**Small-molecule composition of human plasma during acute non-severe COVID-19 (GC-MS)**

Blood plasma was taken from hospitalised adults with non-severe COVID-19 while they were still positive for SARS-CoV-2, and was profiled by untargeted gas chromatography–mass spectrometry after chemical derivatisation (silylation). Plasma was heat-treated at 56 °C to inactivate the virus before extraction. The method suits sugars, organic acids, amino acids and free fatty acids.

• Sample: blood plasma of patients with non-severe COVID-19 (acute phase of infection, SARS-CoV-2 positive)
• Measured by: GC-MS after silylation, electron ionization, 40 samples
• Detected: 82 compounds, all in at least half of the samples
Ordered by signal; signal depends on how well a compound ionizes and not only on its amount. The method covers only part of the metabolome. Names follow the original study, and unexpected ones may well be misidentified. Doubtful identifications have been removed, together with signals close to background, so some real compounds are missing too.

• Glucose
• Urea
• Cholesterol
• Lactic acid
• Uric acid
• Glutamine
• 1,5-Anhydroglucitol
• Alanine
• Palmitic acid
• Valine
• Lysine
• Pyroglutamic acid
• Proline
• Stearic acid
• Leucine
• Citric acid
• Glycine
• Tryptophan
• Serine
• Isoleucine
• Glycerol
• Linoleic acid
• Threonine
• Phenylalanine
• alpha-Tocopherol
• 2-Hydroxybutyric acid
• 3-Hydroxybutyric acid
• Glutamic acid
• Pyruvic acid
• Histidine
• Pseudouridine
• Methionine
• 4-Hydroxyproline
• Oleic acid
• Cysteine
• Glycerol 3-phosphate
• Cystine
• 2-Hydroxy-3-methylbutyric acid
• Mannose
• Succinic acid
• Hypoxanthine
• Indolelactic acid
• Uridine
• Indole-3-acetic acid
• Glycolic acid
• Aspartic acid
• Ornithine
• Ethanolamine
• Pantothenic acid
• cis-Aconitic acid
• Erythronic acid
• Asparagine
• Docosahexaenoic acid
• Fructose
• Citrulline
• gamma-Tocopherol
• Taurine
• Fumaric acid
• Gluconic acid
• Ketoleucine
• Erythritol
• MG 18:1
• Arabitol
• Glyceric acid
• Isocitric acid
• Indole-3-propionic acid
• 3-Methyl-2-oxobutanoic acid
• 3-Hydroxyisovaleric acid
• 2-Oxoglutaric acid
• Xanthine
• 3-Methyl-2-oxovaleric acid
• Inosine
• Lauric acid
• Malic acid
• Pipecolic acid
• 4-Hydroxyphenylacetic acid
• p-Cresol
• 3,4-Dihydroxybutyric acid
• Heptadecanoic acid
• 2-Aminoadipic acid
• Creatinine
• Threonic acid

Glucose, urea and cholesterol lead the list, followed by lactate, uric acid and a broad set of amino acids, as expected for plasma. 1,5-Anhydroglucitol, a marker of recent glycaemic control, also ranks high. Intensities in untargeted GC-MS depend on derivatisation and ionisation efficiency, so ranks across chemical classes are approximate.